== Metabolites of wild-type mouse cauda epididymal spermatozoa (HILIC LC-MS, positive mode) ==

Cauda epididymal spermatozoa from 8-week-old wild-type male mice were released by swim-out into serum-supplemented medium, extracted with cold methanol/acetonitrile and analysed by HILIC liquid chromatography with positive-mode electrospray mass spectrometry. They were the controls in a study of TEX44, which binds CPT1B, the carnitine palmitoyltransferase that converts long-chain fatty acids into acylcarnitines so that mitochondria can oxidize them.

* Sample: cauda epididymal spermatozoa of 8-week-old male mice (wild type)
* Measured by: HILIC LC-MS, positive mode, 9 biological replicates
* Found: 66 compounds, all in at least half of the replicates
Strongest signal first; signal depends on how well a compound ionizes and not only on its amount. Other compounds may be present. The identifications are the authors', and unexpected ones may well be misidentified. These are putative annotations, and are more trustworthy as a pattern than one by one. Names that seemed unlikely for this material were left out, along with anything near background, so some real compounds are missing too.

Adenosine; Carnitine; CAR 2:0; LPC 18:0; Glycerophosphocholine; PC O-16:0/22:6; SM 34:1;O2; Phosphate; Phosphocholine; Nicotinamide; Hypoxanthine; Betaine; Arginine; PC 16:0_18:1; LPC 18:1; AMP; CAR 18:1; MG 18:0; PC 18:1_18:1; CAR 16:0; Creatine; PS 18:0_20:4; PC 16:0_18:2; MG 16:0; PE 16:0_22:6; Cer 18:1;O2/18:0; DG 16:0_16:0.
Sphingosine; CAR 4:0; DG 16:0_18:1; SM 18:1;O2/18:0; LPC O-16:0; LPE 18:1; Histidine; CAR 18:2; Proline; PC O-16:0/18:1; 5'-Methylthioadenosine; CAR 3:0; 3-Hydroxyisovalerylcarnitine; CAR 14:0; Pro-Ala; Pro-Pro; CAR 5:0; Phenylalanine; LPC O-18:0; Leucine; Glycerophosphoethanolamine; SM 18:1;O2/24:1; Glutamine; NAD+; Lys-Ala; UDP-N-acetylglucosamine; ADMA.
FA 22:5; Lys-Gln; Glucosamine 6-phosphate; Riboflavin; Pro-Val; N6,N6,N6-Trimethyllysine; Lys-Ile; Glucose 6-phosphate; Uridine; Tyrosine; CAR 12:0; CAR 10:0.

Carnitine and acetylcarnitine (CAR 2:0) rank near the top alongside adenosine. This fits the known accumulation of carnitine by epididymal sperm. Long-chain acylcarnitines such as CAR 16:0 and CAR 18:1, the products of CPT1B, are also detected, along with choline-containing metabolites like glycerophosphocholine and phosphocholine. Because the sperm swam out into serum-containing medium, some molecules may come from the medium and not the cells.